# Tauroursodeoxycholic acid sulfate

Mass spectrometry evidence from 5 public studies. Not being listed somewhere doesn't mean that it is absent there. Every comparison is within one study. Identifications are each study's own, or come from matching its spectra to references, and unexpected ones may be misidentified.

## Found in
- meconium (Homo sapiens)	1 study
- blood plasma (Homo sapiens)	1 study
- feces (Homo sapiens)	1 study
- blood serum (Homo sapiens)	1 study
- cecal content (Rattus norvegicus)	1 study

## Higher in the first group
- antibiotic treatment vs untreated — feces of female C57BL/6J mice — quantified only in antibiotics (n=8)